# Particulate (>0.7 µm) metabolites in the deep western Atlantic below 1000 m compared with the upper 150 m

Particles larger than about 0.7 µm were collected on GF/F filters from seawater sampled along a western Atlantic latitudinal transect during two 2013 cruises. Samples from bathypelagic and abyssal water masses deeper than 1000 m were compared with samples from the upper 150 m, where photosynthesis supports most microbial biomass. A targeted panel of metabolites was quantified with standards and expressed per litre of seawater filtered.

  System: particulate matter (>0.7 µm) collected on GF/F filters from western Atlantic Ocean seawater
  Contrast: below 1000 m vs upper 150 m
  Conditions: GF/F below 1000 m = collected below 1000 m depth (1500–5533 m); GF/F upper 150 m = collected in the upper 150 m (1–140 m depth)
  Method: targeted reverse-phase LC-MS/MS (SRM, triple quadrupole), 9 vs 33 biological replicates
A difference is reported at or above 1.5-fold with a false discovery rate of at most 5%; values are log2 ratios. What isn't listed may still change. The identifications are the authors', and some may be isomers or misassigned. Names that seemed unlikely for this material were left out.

Of 9 compounds tested, none was higher and 8 lower in “GF/F below 1000 m” than in “GF/F upper 150 m”.

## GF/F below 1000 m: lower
Metabolite	Log2 ratio	Same direction in	q
AMP	-5.5	2/2	0.0007
Guanine	-5.1	7/7	6e-13
Proline	-3.8	4/4	3e-05
Tryptophan	-2.9	4/4	7e-05
Phenylalanine	-2.8	8/8	3e-05
Glutamic acid	-2.7	2/2	0.0005
Inosine	-2.7	3/3	0.004
Leucine	-0.8	3/3	0.02

All the metabolites listed, including AMP, guanine, proline, glutamic acid and aromatic amino acids, are lower at depth. Because values are per volume of seawater, much of this decline reflects the far smaller amount of particulate biomass in the deep ocean, not necessarily lower levels per cell. The samples span two cruises in different seasons and hemispheres, and leucine cannot be separated from isoleucine by this method.